Title: Polar metabolites detected in shoots of control Lotus corniculatus plants

Lotus corniculatus, or birdsfoot trefoil, is a cultivated forage legume that is considered salt sensitive. Plants of variety San Gabriel were grown in soil for 32 days on nutrient solution without added NaCl and harvested as whole vegetative shoots in mid-light period. Polar shoot extracts were derivatized and analysed by gas chromatography–mass spectrometry.

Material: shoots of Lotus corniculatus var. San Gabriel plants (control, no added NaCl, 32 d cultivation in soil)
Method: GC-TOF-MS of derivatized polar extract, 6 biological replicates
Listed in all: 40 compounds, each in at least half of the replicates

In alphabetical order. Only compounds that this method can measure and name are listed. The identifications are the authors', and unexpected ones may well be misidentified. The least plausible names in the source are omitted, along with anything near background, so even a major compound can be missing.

2-Isopropylmalic acid
3-Hydroxy-3-methylglutaric acid
4-Hydroxybenzoic acid
4-Hydroxycinnamic acid
4-O-Methyl-myo-inositol
Alanine
Asparagine
Aspartic acid
beta-Alanine
cis-Aconitic acid
Citramalic acid
Citric acid
Dehydroascorbic acid
Erythritol
Erythronic acid
Ferulic acid
Fumaric acid
GABA
Galactaric acid
Galactinol
Galactonic acid
Glucaric acid
Glucose
Glutamic acid
Glyceric acid
Glycerophosphoglycerol
Lysine
Maltose
Methyl glucoside
myo-Inositol
Phosphate
Pinitol
Putrescine
Quinic acid
Raffinose
Serine
Sucrose
Threonic acid
Threonic acid 1,4-lactone
Threonine

Legume cyclitols (pinitol and ononitol) appear alongside sucrose, glucose, raffinose and galactinol, several amino acids including GABA, and organic acids such as citrate, cis-aconitate and fumarate. The rows are not ordered by amount.